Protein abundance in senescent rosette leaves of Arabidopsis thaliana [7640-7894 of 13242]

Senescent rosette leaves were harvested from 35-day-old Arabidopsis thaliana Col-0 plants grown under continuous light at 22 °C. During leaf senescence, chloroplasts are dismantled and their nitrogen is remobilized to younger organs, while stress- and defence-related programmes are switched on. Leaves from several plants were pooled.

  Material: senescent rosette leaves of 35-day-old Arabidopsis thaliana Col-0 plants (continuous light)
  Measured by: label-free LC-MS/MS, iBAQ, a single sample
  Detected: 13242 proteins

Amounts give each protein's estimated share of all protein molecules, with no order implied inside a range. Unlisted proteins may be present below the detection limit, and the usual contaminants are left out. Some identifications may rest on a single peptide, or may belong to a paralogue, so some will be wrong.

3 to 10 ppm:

| gene | name |
| --- | --- |
| AAP5 | Amino acid permease 5 |
| ABI2 | Protein phosphatase 2C 77 |
| AHK3 | Histidine kinase 3 |
| ALKBH1D | DNA N(6)-methyladenine demethylase ALKBH1D |
| ANT1 | Amino acid transporter ANT1 |
| AO1 | Primary amine oxidase 1 |
| AP180 | Clathrin coat assembly protein AP180 |
| ARC3 | Protein ACCUMULATION AND REPLICATION OF CHLOROPLASTS 3, chloroplastic |
| ARP6 | Actin-related protein 6 |
| At1g01453 | Late embryogenesis abundant protein LEA-2 subgroup domain-containing protein |
| At1g05060 | (thale cress) hypothetical protein |
| At1g05205 | Hexokinase-1 protein |
| At1g13130 | At1g13130 |
| At1g15480 | Pentatricopeptide repeat-containing protein At1g15480, mitochondrial |
| At1g18610 | Galactose oxidase/kelch repeat superfamily protein |
| AT1G18680 |  |
| At1g21500 | (thale cress) hypothetical protein |
| At1g22630 | Uncharacterized protein |
| At1g23460 | endo-polygalacturonase |
| At1g49470 | At1g49470 |
| At1g50020 | F2J10.10 protein |
| At1g54610 | Probable serine/threonine-protein kinase At1g54610 |
| At1g55830 | (thale cress) hypothetical protein |
| At1g60870 | At1g60870 |
| At1g62010 | Mitochondrial transcription termination factor family protein |
| At1g63810 | Nucleolar protein |
| At1g65030 | At1g65030 |
| At1g67865 | At1g67862/At1g67862 |
| At1g70190 | F20P5.9 protein |
| AT1G70200 |  |
| At1g75560 | CCHC-type domain-containing protein |
| At2g16405 | At2g16405 |
| At2g18850 | Uncharacterized protein At2g18850 |
| At2g18990 | Thioredoxin domain-containing protein 9 homolog |
| At2g25620 | Probable protein phosphatase 2C 22 |
| At2g25760 | non-specific serine/threonine protein kinase |
| At2g35736 | Uncharacterized protein |
| At2g37990 | Ribosome biogenesis regulatory protein homolog |
| At2g39670 | Radical SAM superfamily protein |
| At2g44260 | DUF946 family protein (DUF946) |
| AT3G01740 |  |
| At3g02300 | (thale cress) hypothetical protein |
| At3g03090 | D-xylose-proton symporter-like 1 |
| At3g04210 | Disease resistance like protein |
| At3g04470 | Uncharacterized protein At3g04470 |
| At3g04490 | Exportin-4 |
| At3g04500 | (thale cress) hypothetical protein |
| At3g06270 | Probable protein phosphatase 2C 35 |
| At3g06330 | RING/U-box superfamily protein |
| At3g09010 | non-specific serine/threonine protein kinase |
| At3g09050 | 8-amino-7-oxononanoate synthase |
| AT3G14900 |  |
| AT3G15480 |  |
| At3g17300 | (thale cress) hypothetical protein |
| At3g20240 | Probable mitochondrial adenine nucleotide transporter BTL1 |
| At3g21540 | Putative WD-repeat protein |
| At3g42950 | Polygalacturonase |
| At3g46920 | Kinase superfamily with octicosapeptide/Phox/Bem1p domain-containing protein |
| AT3G48770 |  |
| AT3G49880 |  |
| At3g51120 | Zinc finger CCCH domain-containing protein 44 |
| At3g55980 | Zinc finger CCCH domain-containing protein 47 |
| At4g01240 | S-adenosyl-L-methionine-dependent methyltransferases superfamily protein |
| At4g02820 | Pentatricopeptide repeat-containing protein At4g02820, mitochondrial |
| At4g10470 | At4g10470 |
| At4g12600 | Ribosomal protein L7Ae/L30e/S12e/Gadd45 family protein |
| At4g18460 | D-aminoacyl-tRNA deacylase |
| AT4G25150 |  |
| At4g26450 | Uncharacterized protein At4g26450 |
| At4g26650 | HnRNP-like protein |
| At4g28210 | (thale cress) hypothetical protein |
| At4g34220 | Receptor protein kinase-like protein At4g34220 |
| At4g35560 | Uncharacterized protein At4g35560 |
| AT5G02710 |  |
| At5g04910 | DNA repair REX1-B protein |
| At5g06220 | Uncharacterized protein At5g06220 |
| At5g06770 | Zinc finger CCCH domain-containing protein 52 |
| At5g10060 | Uncharacterized protein At5g10060 |
| At5g12120 | (thale cress) hypothetical protein |
| At5g14600 | tRNA (adenine(58)-N(1))-methyltransferase |
| At5g19950 | Tudor domain protein (DUF1767) |
| At5g20190 | Tetratricopeptide repeat (TPR)-like superfamily protein |
| At5g24740 | VPS13-like protein |
| At5g38910 | Putative germin-like protein subfamily 1 member 9 |
| AT5G41020 |  |
| AT5G42830 |  |
| At5g46420 | Uncharacterized protein At5g46420 |
| At5g57345 | Uncharacterized protein At5g57345 |
| At5g59500 | Uncharacterized protein At5g59500 |
| At5g59700 | Probable receptor-like protein kinase At5g59700 |
| At5g60510 | Dehydrodolichyl diphosphate synthase 8 |
| At5g60680 | Senescence regulator |
| At5g64130 | (thale cress) hypothetical protein |
| ATG18H | Autophagy-related protein 18h |
| ATTI2 | Defensin-like protein 193 |
| BHLH3 | Transcription factor bHLH3 |
| BHLH81 | Transcription factor bHLH81 |
| BPM4 | BTB/POZ and MATH domain-containing protein 4 |
| BRIX1-2 | Ribosome biogenesis protein BRX1 homolog 2 |
| CHX17 | Cation/H(+) antiporter 17 |
| CID7 | Polyadenylate-binding protein-interacting protein 7 |
| CIPK12 | CBL-interacting serine/threonine-protein kinase 12 |
| CML24 | Calcium-binding protein CML24 |
| CNGC3 | Probable cyclic nucleotide-gated ion channel 3 |
| CNGC5 | Probable cyclic nucleotide-gated ion channel 5 |
| COIL | Coilin |
| CRYD | Cryptochrome DASH, chloroplastic/mitochondrial |
| CSLB4 | Cellulose synthase-like protein B4 |
| CSTF77 | Cleavage stimulation factor subunit 77 |
| CYP79F2 | Hexahomomethionine N-hydroxylase |
| CYP81F4 | Cytochrome P450 81F4 |
| DAR1 | Protein DA1-related 1 |
| DTX2 | Protein DETOXIFICATION 2 |
| E2FD | E2F transcription factor-like E2FD |
| EER5 | Enhanced ethylene response protein 5 |
| ELF5 | Protein EARLY FLOWERING 5 |
| EMB2001 | GTP-binding protein At2g22870 |
| ESD4 | Ubiquitin-like-specific protease ESD4 |
| EXL1 | Protein EXORDIUM-like 1 |
| FDC2 | Ferredoxin C 2, chloroplastic |
| FIE | Polycomb group protein FERTILIZATION-INDEPENDENT ENDOSPERM |
| FLS5 | Probable flavonol synthase 5 |
| GCN2 | eIF-2-alpha kinase GCN2 |
| GCP2 | Gamma-tubulin complex component 2 |
| GET3C | ATPase GET3C |
| GLE1 | mRNA export factor GLE1 |
| GNAT3 | GCN5-related N-acetyltransferase 3, chloroplastic |
| GPL3 | GLABROUS1 enhancer-binding protein-like 3 |
| HSFA4A | Heat stress transcription factor A-4a |
| IMPA9 | Importin subunit alpha-9 |
| IQD31 | Protein IQ-DOMAIN 31 |
| IRX9H | Probable beta-1,4-xylosyltransferase IRX9H |
| JJJ1 | DNAJ protein JJJ1 homolog |
| KIN13A | Kinesin-like protein KIN-13A |
| KINUA | Kinesin-like protein KIN-UA |
| LIP2P | Octanoyltransferase LIP2p, chloroplastic |
| LYK4 | LysM domain receptor-like kinase 4 |
| MAF4 |  |
| MAG2 | RINT1-like protein MAG2 |
| MED14 | Mediator of RNA polymerase II transcription subunit 14 |
| MNM1 | Protein METABOLIC NETWORK MODULATOR 1 |
| MYOB7 | Myosin-binding protein 7 |
| NAC014 | NAC domain-containing protein 14 |
| NIP1-2 | Aquaporin NIP1-2 |
| NUG2 | Nuclear/nucleolar GTPase 2 |
| NUP93B | Nuclear pore complex protein NUP93B |
| PAGR | Protein PECTIC ARABINOGALACTAN SYNTHESIS-RELATED |
| PATL5 | Patellin-5 |
| PBL27 | Serine/threonine-protein kinase PBL27 |
| PDLP1 | Plasmodesmata-located protein 1 |
| PHOX1 | Protein PHOX1 |
| PII-2 | Piriformospora indica-insensitive protein 2 |
| POB1 | BTB/POZ domain-containing protein POB1 |
| POLD2 | DNA polymerase delta small subunit |
| PPC6-7 | Probable protein phosphatase 2C 73 |
| PRA1A1 | PRA1 family protein A1 |
| PSD1 | Phosphatidylserine decarboxylase proenzyme 1, mitochondrial |
| PYL2 | Abscisic acid receptor PYL2 |
| QQT1 | GPN-loop GTPase QQT1 |
| RH30 | DEAD-box ATP-dependent RNA helicase 30 |
| RLP4 | Receptor-like protein 4 |
| RLT2 | Homeobox-DDT domain protein RLT2 |
| RNS3 | Ribonuclease 3 |
| RPL2-C | Large ribosomal subunit protein uL2my, C-terminal part |
| RRP6L1 | Protein RRP6-like 1 |
| SAG21 | Protein SENESCENCE-ASSOCIATED GENE 21, mitochondrial |
| SAT2 | Serine acetyltransferase 2 |
| SK1 | Shikimate kinase 1, chloroplastic |
| SMP2 | Pre-mRNA-splicing factor SLU7-B |
| SPK1 | Guanine nucleotide exchange factor SPIKE 1 |
| SQE3 | Squalene epoxidase 3 |
| STP3 | Sugar transport protein 3 |
| SUA | SUPPRESSOR OF ABI3-5 |
| SUMM2 | Disease resistance protein SUMM2 |
| SUN3 | SUN domain-containing protein 3 |
| SUS5 | Sucrose synthase 5 |
| TBL16 | Protein trichome birefringence-like 16 |
| TBL45 | Protein trichome birefringence-like 45 |
| TFIIA-S | Transcription initiation factor IIA subunit 2 |
| TON1B | Protein TONNEAU 1b |
| TRZ1 | tRNase Z TRZ1 |
| UBC34 | Ubiquitin-conjugating enzyme E2 34 |
| UCH1 | Ubiquitin carboxyl-terminal hydrolase |
| UGT73B1 | UDP-glycosyltransferase 73B1 |
| UGT76E7 | UDP-glycosyltransferase 76E7 |
| UTR3 | UDP-galactose/UDP-glucose transporter 3 |
| VPS3 | Vacuolar sorting protein 3 |
| WAK2 | Wall-associated receptor kinase 2 |
| WIP3 | WPP domain-interacting protein 3 |
| YAB2 | Putative axial regulator YABBY 2 |
| ZHD1 | Zinc-finger homeodomain protein 1 |

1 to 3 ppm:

| gene | description |
| --- | --- |
| ACR5 | ACT domain-containing protein ACR5 |
| ARF19 | Auxin response factor 19 |
| At1g01730 | T1N6.14 protein |
| At1g06740 | (thale cress) hypothetical protein |
| At1g06790 | DNA-directed RNA polymerase subunit |
| At1g24300 | GYF domain-containing protein |
| At1g45110 | Tetrapyrrole methylase domain-containing protein |
| At1g69980 | At1g69980 |
| At1g72500 | Inter alpha-trypsin inhibitor, heavy chain-like protein |
| At1g80630 | (thale cress) hypothetical protein |
| At2g01070 | Lung seven transmembrane receptor family protein |
| At2g19060 | GDSL esterase/lipase At2g19060 |
| At2g40435 | (thale cress) hypothetical protein |
| At2g40630 | Uncharacterized conserved protein (UCP030365) |
| At3g05155 | Sugar transporter ERD6-like 9 |
| At3g06040 | Ribosomal protein L12/ ATP-dependent Clp protease adaptor protein ClpS family protein |
| At3g20890 | RNA-binding (RRM/RBD/RNP motifs) family protein |
| At3g24670 | Probable pectate lyase 10 |
| At3g49350 | Rab-GAP TBC domain-containing protein |
| AT3G62200 |  |
| AT4G00800 |  |
| At4g05540 | P-loop containing nucleoside triphosphate hydrolases superfamily protein |
| At4g20790 | Protein kinase domain-containing protein |
| At4g25315 | Uncharacterized protein |
| At4g25730 | Putative rRNA methyltransferase |
| At5g02590 | Tetratricopeptide repeat (TPR)-like superfamily protein |
| At5g05100 | (thale cress) hypothetical protein |
| At5g13950 | DEUBAD domain-containing protein |
| AT5G43400 |  |
| At5g45960 | GDSL esterase/lipase At5g45960 |
| AT5G47020 |  |
| At5g54860 | Probable folate-biopterin transporter 4 |
| AT5G55900 |  |
| AT5G58210 |  |
| At5g64480 | At5g64480 |
| BET12 | Bet1-like SNARE 1-2 |
| COP10 | Constitutive photomorphogenesis protein 10 |
| CRK40 | Cysteine-rich receptor-like protein kinase 40 |
| CST | Probable serine/threonine-protein kinase CST |
| ETR1 | Ethylene receptor 1 |
| KU80 | ATP-dependent DNA helicase 2 subunit KU80 |
| LHP1 | Chromo domain-containing protein LHP1 |
| MLN51 | Protein MLN51 homolog |
| OBE3 | Protein OBERON 3 |
| OSCA1.3 | Hyperosmolality-gated Ca2+ permeable channel 1.3 |
| PAT07 | Probable protein S-acyltransferase 7 |
| PIR | Protein PIR |
| PRP38 | Pre-mRNA-splicing factor 38 |
| PTB | Polypyrimidine tract-binding protein homolog 1 |
| RABG2 | Ras-related protein RABG2 |
| RH26 | DEAD-box ATP-dependent RNA helicase 26 |
| RKL1 | Probable inactive receptor kinase At1g48480 |
| RNR1 | Ribonucleoside-diphosphate reductase large subunit |
| SCL14 | Scarecrow-like protein 14 |
| SIB1 | Sigma factor binding protein 1, chloroplastic |
| SLAH2 | S-type anion channel SLAH2 |
| SOT1 | Cytosolic sulfotransferase 1 |
| SRPK4 |  |
| SUVH1 | Histone-lysine N-methyltransferase, H3 lysine-9 specific SUVH1 |
| TIC | Protein TIME FOR COFFEE |
| TPR1 | Topless-related protein 1 |
| UBC23 | Probable ubiquitin-conjugating enzyme E2 23 |
| UNI | Disease resistance protein UNI |
| Y-2 | Uncharacterized protein At3g27210 |